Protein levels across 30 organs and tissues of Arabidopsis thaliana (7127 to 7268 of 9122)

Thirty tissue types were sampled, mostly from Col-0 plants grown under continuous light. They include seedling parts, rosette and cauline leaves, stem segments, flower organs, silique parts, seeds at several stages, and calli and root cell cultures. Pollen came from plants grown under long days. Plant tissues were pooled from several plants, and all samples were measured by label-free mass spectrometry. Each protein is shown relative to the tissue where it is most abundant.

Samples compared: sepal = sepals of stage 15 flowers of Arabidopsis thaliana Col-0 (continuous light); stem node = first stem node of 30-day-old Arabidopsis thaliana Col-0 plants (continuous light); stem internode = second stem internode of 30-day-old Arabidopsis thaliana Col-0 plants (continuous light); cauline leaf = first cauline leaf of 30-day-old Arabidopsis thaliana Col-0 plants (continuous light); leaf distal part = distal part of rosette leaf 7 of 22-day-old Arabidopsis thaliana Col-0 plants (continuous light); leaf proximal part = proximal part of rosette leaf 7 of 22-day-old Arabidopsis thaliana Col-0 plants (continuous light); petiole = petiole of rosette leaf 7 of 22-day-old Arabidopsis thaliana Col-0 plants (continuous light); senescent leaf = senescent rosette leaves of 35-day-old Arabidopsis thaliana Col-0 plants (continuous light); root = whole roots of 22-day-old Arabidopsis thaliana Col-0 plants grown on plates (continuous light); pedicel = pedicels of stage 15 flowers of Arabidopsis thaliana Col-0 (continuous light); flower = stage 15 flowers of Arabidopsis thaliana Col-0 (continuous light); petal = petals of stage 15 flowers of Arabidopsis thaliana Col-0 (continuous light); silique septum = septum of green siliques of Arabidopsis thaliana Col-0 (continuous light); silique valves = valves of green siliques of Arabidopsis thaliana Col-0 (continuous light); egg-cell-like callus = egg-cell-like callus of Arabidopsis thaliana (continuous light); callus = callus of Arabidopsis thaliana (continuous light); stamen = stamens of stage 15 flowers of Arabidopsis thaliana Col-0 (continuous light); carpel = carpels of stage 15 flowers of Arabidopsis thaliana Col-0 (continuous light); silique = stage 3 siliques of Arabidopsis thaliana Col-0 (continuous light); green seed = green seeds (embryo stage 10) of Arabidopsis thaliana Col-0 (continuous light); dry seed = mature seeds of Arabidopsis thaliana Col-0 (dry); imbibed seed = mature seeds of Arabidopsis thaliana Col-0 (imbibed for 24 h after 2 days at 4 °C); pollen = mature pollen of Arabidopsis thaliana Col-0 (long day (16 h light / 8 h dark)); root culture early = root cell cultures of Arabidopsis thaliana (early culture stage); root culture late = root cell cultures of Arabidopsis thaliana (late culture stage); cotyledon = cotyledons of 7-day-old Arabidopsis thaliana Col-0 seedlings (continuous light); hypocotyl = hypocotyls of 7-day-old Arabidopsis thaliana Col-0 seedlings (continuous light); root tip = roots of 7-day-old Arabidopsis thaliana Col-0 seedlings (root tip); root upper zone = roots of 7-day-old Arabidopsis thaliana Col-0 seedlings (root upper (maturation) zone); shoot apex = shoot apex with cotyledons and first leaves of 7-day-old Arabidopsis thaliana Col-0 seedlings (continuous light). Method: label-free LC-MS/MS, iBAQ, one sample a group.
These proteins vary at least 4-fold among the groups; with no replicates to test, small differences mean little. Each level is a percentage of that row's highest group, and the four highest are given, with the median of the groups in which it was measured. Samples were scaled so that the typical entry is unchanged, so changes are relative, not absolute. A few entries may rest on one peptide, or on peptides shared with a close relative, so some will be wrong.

symbol	description	levels
NOC2	Nucleolar complex-associated protein 2	root culture early (100), callus (59), root culture late (44), egg-cell-like callus (43), median of 30 (8)
SKIP16	F-box protein SKIP16	imbibed seed (100), dry seed (67), root culture late (42), egg-cell-like callus (38), median of 30 (15)
NAS3	Nicotianamine synthase 3	sepal (100), senescent leaf (68), cauline leaf (51), cotyledon (13), median of 25 (1)
RABF2A	Ras-related protein RABF2a	pollen (100), dry seed (66), imbibed seed (53), cauline leaf (47), median of 30 (28)
At1g19110	Inter-alpha-trypsin inhibitor heavy chain-like protein	egg-cell-like callus (100), leaf distal part (85), root upper zone (79), leaf proximal part (79), median of 30 (48)
RCE2	Probable NEDD8-conjugating enzyme Ubc12-like	pollen (100), root culture early (25), root culture late (12), stamen (9), median of 19 (3)
At5g66050	Wound-responsive family protein	stem internode (100), silique septum (56), egg-cell-like callus (7), callus (4), median of 24 (1)
PIP5K4	Phosphatidylinositol 4-phosphate 5-kinase 4	pollen (100), stamen (13), flower (2), petal (2), median of 16 (<1)
SEC23A	Protein transport protein SEC23 A	green seed (100), pollen (92), imbibed seed (76), dry seed (72), median of 30 (41)
At4g33540	Metallo-beta-lactamase family protein	root culture late (100), senescent leaf (66), root culture early (48), shoot apex (43), median of 30 (28)
JAL41	Jacalin-related lectin 41	root tip (100), cotyledon (38), hypocotyl (37), root upper zone (37), median of 25 (1)
At1g63820	CCT motif family protein	leaf distal part (100), senescent leaf (81), leaf proximal part (57), cotyledon (53), median of 11 (19)
At1g74530	At1g74530	pollen (100), imbibed seed (44), cotyledon (32), dry seed (29), median of 30 (17)
CLPX1	CLP protease regulatory subunit CLPX1, mitochondrial	green seed (100), root culture late (67), senescent leaf (65), cauline leaf (64), median of 30 (36)
At3g19810	Large ribosomal RNA subunit accumulation protein YCED homolog 1, chloroplastic	cotyledon (100), leaf distal part (83), shoot apex (69), leaf proximal part (44), median of 30 (12)
COG0212	5-formyltetrahydrofolate cyclo-ligase-like protein COG0212	cauline leaf (100), leaf proximal part (80), leaf distal part (80), cotyledon (79), median of 30 (12)
CRR42	Protein CHLORORESPIRATORY REDUCTION 42, chloroplastic	cotyledon (100), cauline leaf (54), leaf distal part (53), shoot apex (38), median of 17 (11)
At5g14440	Surfeit locus protein 2 (SURF2)	root (100), callus (72), root culture early (48), egg-cell-like callus (13), median of 28 (4)
REP	Rab escort protein 1	silique valves (100), silique septum (75), root upper zone (73), green seed (67), median of 30 (43)
RPN3B	26S proteasome non-ATPase regulatory subunit 3 homolog B	egg-cell-like callus (100), pollen (85), root culture late (74), root tip (63), median of 30 (34)
MSSP1	Monosaccharide-sensing protein 1	root upper zone (100), root (90), petiole (54), hypocotyl (35), median of 30 (13)
CYP71B9	Cytochrome P450 71B9	green seed (100), imbibed seed (20), dry seed (17), root (11), median of 28 (1)
LPAT3	1-acyl-sn-glycerol-3-phosphate acyltransferase 3	pollen (100), stamen (24), sepal (8), root (6), median of 20 (2)
At1g21400	2-oxoisovalerate dehydrogenase subunit alpha 1, mitochondrial	green seed (100), sepal (59), silique valves (59), silique septum (53), median of 30 (9)
At5g58730	Inositol 3-kinase	pollen (100), green seed (49), stamen (36), petal (21), median of 30 (10)
FRS9	Protein FAR1-RELATED SEQUENCE 9	dry seed (100), silique valves (14), egg-cell-like callus (14), pollen (10), median of 30 (5)
At4g24430	Rhamnogalacturonate lyase family protein	sepal (100), root upper zone (65), green seed (32), silique valves (30), median of 28 (5)
RPI2	Probable ribose-5-phosphate isomerase 2	cotyledon (100), leaf distal part (77), shoot apex (73), leaf proximal part (56), median of 28 (13)
SCL33	Serine/arginine-rich SC35-like splicing factor SCL33	callus (100), carpel (70), root culture late (63), root culture early (60), median of 30 (34)
TOM9-2	Mitochondrial import receptor subunit TOM9-2	pollen (100), dry seed (26), stamen (26), root culture early (19), median of 27 (7)
PRA1B6	PRA1 family protein B6	root tip (100), petal (43), green seed (25), leaf distal part (24), median of 23 (10)
AVT1D	Amino acid transporter AVT1D	pollen (100), stamen (11), imbibed seed (5), leaf distal part (2), median of 23 (<1)
ARF8	Auxin response factor 8	carpel (100), flower (99), petal (91), silique (81), median of 30 (20)
DHNAT2	1,4-dihydroxy-2-naphthoyl-CoA thioesterase 2	green seed (100), dry seed (95), imbibed seed (95), pollen (40), median of 27 (4)
AT4G14000		egg-cell-like callus (100), root culture early (90), imbibed seed (62), root tip (59), median of 30 (34)
At4g02820	Pentatricopeptide repeat-containing protein At4g02820, mitochondrial	root culture early (100), root culture late (38), egg-cell-like callus (21), root upper zone (19), median of 30 (3)
TOL8	TOM1-like protein 8	pollen (100), stamen (20), egg-cell-like callus (9), flower (7), median of 15 (2)
TIM22-4	Mitochondrial import inner membrane translocase subunit TIM22-4	egg-cell-like callus (100), root culture early (92), root tip (64), callus (41), median of 27 (13)
SCL28	Serine/arginine-rich SC35-like splicing factor SCL28	root culture early (100), shoot apex (45), cauline leaf (23), root culture late (21), median of 23 (4)
At1g59710	Actin cross-linking protein (DUF569)	silique (100), stamen (83), root upper zone (82), leaf distal part (81), median of 30 (52)
At5g38640	Translation initiation factor eIF2B subunit delta	pollen (100), root culture early (76), hypocotyl (68), root upper zone (60), median of 30 (40)
At1g32520	Uncharacterized protein At1g32520	cauline leaf (100), cotyledon (75), silique valves (68), leaf distal part (62), median of 27 (15)
CPK6	Calcium-dependent protein kinase 6	egg-cell-like callus (100), pollen (83), root tip (43), callus (42), median of 30 (15)
HCC2	Protein SCO1 homolog 2, mitochondrial	root culture early (100), root culture late (83), egg-cell-like callus (68), cauline leaf (43), median of 30 (15)
At1g67950	RRM domain-containing protein	pedicel (100), cotyledon (95), leaf proximal part (87), carpel (75), median of 30 (30)
EDA7		root culture early (100), root culture late (50), root tip (45), root upper zone (39), median of 29 (6)
AT4G16330		silique valves (100), silique septum (81), stem internode (76), senescent leaf (61), median of 30 (25)
AGL65	Agamous-like MADS-box protein AGL65	pollen (100), stamen (12), cotyledon (6), leaf distal part (4), median of 14 (<1)
AT3G11990		carpel (100), flower (52), silique (50), silique septum (8), median of 6 (8)
At1g27385	Uncharacterized protein At1g27385	cotyledon (100), leaf distal part (51), shoot apex (39), leaf proximal part (38), median of 29 (11)
At5g39110	Germin-like protein subfamily 1 member 14	callus (100), green seed (66), root (63), dry seed (37), median of 18 (5)
At3g51100	Altered inheritance of mitochondria protein	pollen (100), egg-cell-like callus (39), root culture early (34), root culture late (33), median of 30 (18)
EREL1	PX domain-containing protein EREL1	root upper zone (100), senescent leaf (56), sepal (44), imbibed seed (40), median of 30 (15)
LCAT1	Lecithin-cholesterol acyltransferase-like 1	senescent leaf (100), cauline leaf (88), cotyledon (79), leaf proximal part (72), median of 30 (11)
At5g06590	Uncharacterized protein	root culture early (100), root culture late (56), egg-cell-like callus (29), callus (25), median of 27 (4)
At1g27190	Probable inactive receptor kinase At1g27190	cauline leaf (100), green seed (95), petal (94), leaf distal part (84), median of 30 (61)
SBT2.2	Subtilisin-like protease SBT2.2	silique septum (100), silique valves (47), stem internode (47), dry seed (41), median of 29 (20)
At2g13290	(thale cress) hypothetical protein	pollen (100), stamen (15), flower (8), dry seed (8), median of 28 (3)
LRR1	Leucine-rich repeat protein 1	green seed (100), carpel (80), silique (75), silique septum (64), median of 30 (39)
At5g47540	Putative MO25-like protein At5g47540	leaf proximal part (100), stem internode (89), sepal (79), silique valves (74), median of 30 (39)
At1g66180	Peptidase A1 domain-containing protein	root (100), root upper zone (74), root culture early (66), hypocotyl (41), median of 28 (9)
MTACP1	Acyl carrier protein 1, mitochondrial	stamen (100), pollen (96), leaf distal part (63), sepal (56), median of 27 (21)
CIPK25	CBL-interacting serine/threonine-protein kinase 25	cotyledon (100), leaf proximal part (50), leaf distal part (47), sepal (27), median of 23 (7)
ANNAT7	Annexin D7	cotyledon (100), root (91), dry seed (81), imbibed seed (56), median of 29 (4)
At5g02540	NAD(P)-binding Rossmann-fold superfamily protein	root culture early (100), silique (76), carpel (66), pollen (26), median of 26 (1)
At4g26650	HnRNP-like protein	pollen (100), root tip (78), root upper zone (42), stamen (41), median of 30 (19)
At4g35610	Zinc finger (C2H2 type) family protein	pollen (100), stamen (9), silique valves (6), flower (2), median of 15 (<1)
NUDT9	Nudix hydrolase 9	pollen (100), stamen (24), egg-cell-like callus (18), carpel (17), median of 30 (11)
RDM16	Protein RDM16	root culture early (100), egg-cell-like callus (85), callus (83), carpel (81), median of 30 (43)
JMJ14	Lysine-specific demethylase JMJ14	root culture early (100), root culture late (69), callus (61), carpel (44), median of 30 (18)
PRORP3	Proteinaceous RNase P 3	imbibed seed (100), dry seed (57), root culture early (50), green seed (43), median of 30 (11)
APY6	Probable apyrase 6	root upper zone (100), root culture early (36), leaf distal part (35), petiole (33), median of 29 (6)
ABCF5	ABC transporter F family member 5	leaf distal part (100), cotyledon (84), shoot apex (60), leaf proximal part (47), median of 29 (14)
At5g02430	Transducin/WD40 repeat-like superfamily protein	pollen (100), stamen (13), flower (2), petal (2), median of 27 (<1)
HXK3	Hexokinase-3	egg-cell-like callus (100), petiole (50), dry seed (30), callus (27), median of 30 (17)
At5g64160	(thale cress) hypothetical protein	root culture early (100), callus (66), root culture late (57), egg-cell-like callus (50), median of 30 (32)
At1g14820	AT1G14820 protein	root culture early (100), egg-cell-like callus (96), petal (77), carpel (64), median of 30 (20)
PCR10	Protein PLANT CADMIUM RESISTANCE 10	leaf distal part (100), petiole (89), cauline leaf (87), leaf proximal part (84), median of 19 (9)
PAP15	Purple acid phosphatase 15	egg-cell-like callus (100), root upper zone (51), root (42), hypocotyl (32), median of 29 (9)
At1g33680	KH domain-containing protein	callus (100), carpel (97), root culture late (82), root culture early (80), median of 30 (40)
At4g25940	Putative clathrin assembly protein At4g25940	pollen (100), leaf proximal part (20), cauline leaf (16), senescent leaf (13), median of 29 (3)
At5g53310	(thale cress) hypothetical protein	petal (100), pollen (39), egg-cell-like callus (36), dry seed (35), median of 30 (19)
ALA5	Probable phospholipid-transporting ATPase 5	root upper zone (100), root (13), root tip (7), imbibed seed (6), median of 30 (3)
GAUT12	Probable galacturonosyltransferase 12	stem internode (100), stem node (92), shoot apex (8), silique valves (5), median of 29 (<1)
At2g19490	DNA repair protein recA homolog 3, mitochondrial	egg-cell-like callus (100), callus (94), pollen (86), root culture early (75), median of 30 (17)
UXT1	UDP-xylose transporter 1	stem internode (100), stem node (95), silique valves (15), pedicel (7), median of 19 (2)
CESA6	Cellulose synthase A catalytic subunit 6 [UDP-forming]	leaf distal part (100), petiole (81), pedicel (70), root tip (63), median of 30 (21)
GH3.5	Indole-3-acetic acid-amido synthetase GH3.5	callus (100), root culture early (28), hypocotyl (12), silique septum (6), median of 27 (2)
ATL16	RING-H2 finger protein ATL16	shoot apex (100), hypocotyl (7), root culture early (6), petal (6), median of 22 (<1)
At5g54830	Cytochrome b561, DM13 and DOMON domain-containing protein At5g54830	pollen (100), stamen (28), shoot apex (24), green seed (20), median of 30 (12)
PAD4	Lipase-like PAD4	callus (100), senescent leaf (48), root upper zone (48), cauline leaf (46), median of 29 (8)
At2g36325	GDSL esterase/lipase At2g36325	silique septum (100), carpel (35), silique (32), flower (23), median of 25 (2)
SSL1	Protein STRICTOSIDINE SYNTHASE-LIKE 1	stem node (100), stem internode (82), silique septum (75), root (44), median of 29 (7)
ISA2	Isoamylase 2, chloroplastic	cauline leaf (100), silique valves (92), leaf proximal part (92), leaf distal part (77), median of 30 (23)
UBP19	Ubiquitin carboxyl-terminal hydrolase 19	stem internode (100), pollen (12), root upper zone (9), root tip (9), median of 30 (3)
At3g06660	PAPA-1-like family protein / zinc finger (HIT type) family protein	pollen (100), sepal (37), silique septum (23), silique valves (15), median of 24 (<1)
PUB25	U-box domain-containing protein 25	leaf proximal part (100), cotyledon (54), senescent leaf (46), pollen (17), median of 26 (3)
At1g18440	Peptidyl-tRNA hydrolase, chloroplastic	cotyledon (100), shoot apex (62), leaf distal part (58), cauline leaf (57), median of 30 (12)
At2g39530	CASP-like protein 4D1	root tip (100), root upper zone (69), root (45), sepal (3), median of 20 (<1)
At4g22110	Alcohol dehydrogenase-like 5	green seed (100), root upper zone (22), root tip (12), imbibed seed (9), median of 23 (<1)
At1g10140	At1g10140	stem internode (100), flower (43), petal (38), root culture late (32), median of 26 (9)
OPT9	Oligopeptide transporter 9	pollen (100), stamen (20), petal (3), silique (2), median of 19 (1)
At5g16150	Plastidic glucose transporter 4	leaf proximal part (100), imbibed seed (79), cauline leaf (66), stem internode (63), median of 30 (28)
AT4G12700		pollen (100), green seed (99), imbibed seed (25), dry seed (17), median of 28 (2)
ERF086	Ethylene-responsive transcription factor ERF086	root culture early (100), dry seed (19), root culture late (8), callus (8), median of 5 (8)
MEB1	Membrane protein of ER body 1	root upper zone (100), root (85), root tip (78), cotyledon (62), median of 28 (9)
ycf2-A	Protein Ycf2	cotyledon (100), shoot apex (97), leaf distal part (64), leaf proximal part (59), median of 30 (20)
MAX2	F-box protein MAX2	egg-cell-like callus (100), petal (26), root culture late (24), callus (10), median of 30 (4)
RDL2	Probable cysteine protease RDL2	root (100), stem node (82), root upper zone (75), stem internode (73), median of 30 (45)
At4g35750	AT4G35750 protein	imbibed seed (100), dry seed (60), green seed (24), senescent leaf (24), median of 29 (10)
At4g23530	ROH1, putative (DUF793)	cotyledon (100), pollen (95), shoot apex (44), egg-cell-like callus (12), median of 26 (2)
PER59	Peroxidase 59	silique valves (100), senescent leaf (84), silique septum (45), sepal (28), median of 29 (3)
2MMP	Metalloendoproteinase 2-MMP	pollen (100), root (11), stamen (8), root upper zone (7), median of 18 (2)
At1g22600	Late embryogenesis abundant protein (LEA) family protein	dry seed (100), imbibed seed (97), green seed (18), senescent leaf (5), median of 15 (1)
ATRPC14		root culture early (100), root culture late (72), root tip (63), silique (55), median of 30 (11)
KINB2	SNF1-related protein kinase regulatory subunit beta-2	pollen (100), stamen (89), root culture early (74), green seed (66), median of 30 (42)
EXPA14	Expansin-A14	root tip (100), root (87), root upper zone (75), stem node (8), median of 23 (4)
EIF3B-2		pollen (100), root culture early (64), root tip (52), root upper zone (45), median of 30 (23)
At4g31210	DNA topoisomerase	shoot apex (100), root culture early (59), cotyledon (51), pedicel (50), median of 30 (22)
At1g80890	(thale cress) hypothetical protein	pollen (100), dry seed (81), silique (59), callus (48), median of 30 (18)
At1g11755	ditrans,polycis-polyprenyl diphosphate synthase [(2E,6E)-farnesyldiphosphate specific]	pollen (100), stamen (18), egg-cell-like callus (11), silique septum (7), median of 29 (2)
MOS1	Protein MODIFIER OF SNC1 1	pollen (100), root culture early (43), root culture late (30), callus (25), median of 30 (17)
KIWI	RNA polymerase II transcriptional coactivator KIWI	root culture early (100), root culture late (85), egg-cell-like callus (65), imbibed seed (55), median of 23 (13)
ARAC3	Rac-like GTP-binding protein ARAC3	flower (100), carpel (94), root culture early (81), petal (73), median of 28 (35)
ACD11	Accelerated cell death 11	root culture late (100), imbibed seed (76), root culture early (70), sepal (58), median of 30 (31)
SOT15	Cytosolic sulfotransferase 15	imbibed seed (100), dry seed (80), green seed (77), stamen (63), median of 24 (3)
At1g65000	At1g65000	pollen (100), petal (27), stamen (23), sepal (23), median of 25 (13)
At3g52570	AT3g52570/F22O6_50	dry seed (100), senescent leaf (77), root culture late (73), imbibed seed (67), median of 30 (31)
TET9	Tetraspanin-9	egg-cell-like callus (100), carpel (9), silique (6), flower (4), median of 18 (1)
PERK11	Putative proline-rich receptor-like protein kinase PERK11	pollen (100), stamen (8), petal (2), root upper zone (1), median of 20 (<1)
NUP54	Nuclear pore complex protein NUP54	dry seed (100), egg-cell-like callus (89), root culture early (78), root culture late (73), median of 30 (32)
AT3G11450		cotyledon (100), root culture early (81), pollen (76), root tip (59), median of 30 (33)
At1g08050	T6D22.13	egg-cell-like callus (100), dry seed (60), imbibed seed (52), cotyledon (37), median of 30 (8)
KAO1	Ent-kaurenoic acid oxidase 1	green seed (100), cauline leaf (6), petiole (4), root culture late (3), median of 30 (1)
At4g00560	NAD(P)-binding Rossmann-fold superfamily protein	pollen (100), stamen (70), leaf distal part (65), carpel (63), median of 30 (37)
At5g28830	Calcium-binding EF hand family protein	silique valves (100), dry seed (74), egg-cell-like callus (71), root culture late (69), median of 30 (21)
At3g14090	Exocyst subunit Exo70 family protein	egg-cell-like callus (100), cauline leaf (28), root culture late (25), silique septum (24), median of 30 (15)
PME51	Probable pectinesterase/pectinesterase inhibitor 51	cotyledon (100), silique septum (91), stem node (82), shoot apex (80), median of 30 (56)
At1g65900	Plant/protein	flower (100), dry seed (80), imbibed seed (80), pedicel (63), median of 30 (33)
GULLO6	Probable L-gulonolactone oxidase 6	dry seed (100), imbibed seed (75), root upper zone (32), root (30), median of 29 (5)
MNS3	Mannosyl-oligosaccharide 1,2-alpha-mannosidase MNS3	silique valves (100), green seed (82), pollen (74), senescent leaf (73), median of 30 (54)
SBT1.5	Subtilisin-like protease SBT1.5	carpel (100), silique (65), flower (65), green seed (64), median of 30 (24)